== Rumenic acid ==

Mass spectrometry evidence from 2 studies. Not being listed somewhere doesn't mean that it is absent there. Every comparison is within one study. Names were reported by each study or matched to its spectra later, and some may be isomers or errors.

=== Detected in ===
  jejunum (Bos grunniens) [1 study]
  jejunum (Bos grunniens with Escherichia coli) [1 study]
  jejunum (Bos grunniens with Escherichia coli with Pediococcus pentosaceus) [1 study]
  feces (Homo sapiens) [1 study]